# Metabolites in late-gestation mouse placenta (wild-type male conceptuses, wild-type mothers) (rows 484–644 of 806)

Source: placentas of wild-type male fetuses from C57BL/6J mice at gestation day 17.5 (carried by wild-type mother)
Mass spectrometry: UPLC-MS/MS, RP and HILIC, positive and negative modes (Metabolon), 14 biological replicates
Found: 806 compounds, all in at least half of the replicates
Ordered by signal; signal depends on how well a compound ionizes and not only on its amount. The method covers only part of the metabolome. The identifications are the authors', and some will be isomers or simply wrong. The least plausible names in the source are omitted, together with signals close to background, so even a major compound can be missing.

484. 3-Methylcytidine
485. Dihydrouridine
486. SM 39:1;O2 (tentative)
487. 6-Phosphogluconic acid
488. SM 18:0;O2/22:0 (tentative)
489. CAR 22:0 (tentative)
490. Cer 35:1;O2 (tentative)
491. CAR 24:0 (tentative)
492. Cholesterol sulfate
493. CAR 22:1 (tentative) | seen in 12 of 14
494. Mannonic acid (tentative)
495. CAR 24:1 (tentative)
496. CAR 3:0;DC
497. 2-Aminoadipic acid
498. Methylsuccinic acid
499. Xanthosine
500. Stearoylcholine (tentative)
501. MG 18:3
502. CMP-N-acetylneuraminic acid
503. LPG 18:0
504. GMP | seen in 13 of 14
505. CAR 22:3 (tentative)
506. gamma-Glu-Tyr
507. Sarcosine | seen in 13 of 14
508. Thiamine monophosphate | seen in 11 of 14
509. PA 18:0_18:2 (tentative) | seen in 8 of 14
510. CAR 6:0;DC
511. 3-Aminoisobutyric acid | seen in 13 of 14
512. N-Palmitoyltaurine
513. MG 20:5 (tentative)
514. N-Acetylglucosamine 6-phosphate
515. Argininosuccinic acid
516. 2-Hydroxynervonic acid (tentative) | seen in 13 of 14
517. HexCer 18:2;O2/22:0 (tentative) | seen in 8 of 14
518. SM 37:1;O2 (tentative)
519. o-Tyrosine
520. N-Acetylarginine
521. HexCer 18:0;O2/18:0 (tentative)
522. LPC 18:3 (tentative)
523. N-Acetyl-beta-alanine
524. S-Sulfocysteine
525. Thymine
526. 4-Vinylphenol sulfate
527. N-Formylmethionine
528. NAD+
529. Nicotinic acid riboside | seen in 10 of 14
530. N-Acetylglutamine
531. FAD
532. Isovalerylglycine
533. Cer 18:1;O2/16:0;OH
534. Picolinic acid
535. Cytosine
536. Cer 38:1;O2 (tentative) | seen in 8 of 14
537. Cysteinesulfinic acid
538. N-Acetyl-beta-glucosaminylamine | seen in 8 of 14
539. Cystathionine
540. 4-Hydroxybutyric acid
541. Ethylmalonic acid
542. Caproic acid
543. 4-Acetamidobutanoic acid | seen in 13 of 14
544. N-Acetylaspartylglutamic acid | seen in 13 of 14
545. UDP-glucose | seen in 10 of 14
546. Ile-Hyp (tentative)
547. S-Methylcysteine
548. S-Methylmethionine
549. Succinyladenosine
550. CDP-choline
551. PI 16:0_18:2
552. N-Oleoyl taurine
553. Chiro-inositol
554. 1-Carboxyethylisoleucine | seen in 8 of 14
555. LPS 16:0 (tentative)
556. PE 18:2_18:2 (tentative)
557. N-Acetylleucine
558. Oleoylcholine
559. Nicotinamide N-oxide
560. PE 16:0_16:0 (tentative)
561. PG 18:0_18:1
562. N-Acetylphenylalanine
563. N-Formylphenylalanine
564. Phe-Gly
565. CAR 9:0
566. Imidazolelactic acid
567. Ophthalmic acid | seen in 9 of 14
568. Cholic acid
569. gamma-Glu-Trp
570. Prostaglandin F2alpha | seen in 8 of 14
571. Phenylacetylcarnitine
572. AMP
573. N6-Carbamoylthreonyladenosine
574. Ribitol
575. Nicotinamide riboside
576. N-Arachidonoyl taurine
577. 2-Methylcitric acid or Homocitric acid
578. O-Sulfotyrosine
579. MG 20:3 (tentative)
580. N-Stearoylserine (tentative)
581. 2-Hydroxy-4-(methylthio)butanoic acid
582. Maltopentaose | seen in 12 of 14
583. NMN
584. 2-Hydroxyisocaproic acid
585. 2-Hydroxy-3-methylpentanoic acid
586. N-Acetylcysteine | seen in 8 of 14
587. PE 16:0_18:0 (tentative)
588. Salicylic acid
589. 5-Methylthioribose (tentative)
590. N-Linoleoyltaurine (tentative)
591. UDP-galactose | seen in 9 of 14
592. Itaconic acid
593. SM 38:0;O2 (tentative)
594. Indoleacetylglycine
595. Riboflavin
596. N-Acetylasparagine
597. N2,N2-Dimethylguanosine
598. Pyridoxamine 5'-phosphate
599. HexCer 16:1;O2/24:1 or HexCer 18:1;O2/22:1 (tentative) | seen in 8 of 14
600. Taurochenodeoxycholic acid
601. 1-Carboxyethyltyrosine | seen in 8 of 14
602. Quinolinic acid
603. Cer 40:2;O2 (tentative) | seen in 7 of 14
604. MG 20:2 | seen in 8 of 14
605. Adenine
606. N-Acetylvaline
607. DG 34:3 (tentative) | seen in 8 of 14
608. N-Acetyltryptophan | seen in 13 of 14
609. Phenyllactic acid
610. 3-Hydroxyisovaleric acid
611. Citraconic acid or Glutaconic acid
612. MG 17:1 (tentative)
613. Desmosterol
614. Cysteic acid
615. DG 18:1_18:1 (tentative) | seen in 8 of 14
616. UMP | seen in 13 of 14
617. HexCer 18:1;O2/23:1 or HexCer 17:1;O2/24:1 (tentative) | seen in 8 of 14
618. CDP-ethanolamine | seen in 11 of 14
619. Azelaic acid
620. Methylguanidine | seen in 13 of 14
621. Anandamide | seen in 13 of 14
622. Deoxyinosine
623. DG 16:0_18:1 (tentative) | seen in 8 of 14
624. 3-Hydroxyadipic acid
625. Deoxyuridine
626. N1-Methyl-2-pyridone-5-carboxamide
627. N-Acetylhistidine
628. Tauroursodeoxycholic acid
629. N-Acetylisoputreanine | seen in 13 of 14
630. Campesterol | seen in 13 of 14
631. Ribose 1-phosphate
632. Anserine
633. SM 18:2;O2/18:1 (tentative)
634. SM 32:2;O2 (tentative)
635. Thymidine
636. Gly-Leu | seen in 13 of 14
637. Dihydroorotic acid
638. N-Acetylisoleucine
639. Deoxycholic acid
640. Trp-Gly
641. Saccharopine | seen in 11 of 14
642. Butyrylglycine
643. 1-Pyrroline-5-carboxylic acid | seen in 8 of 14
644. Gly-Val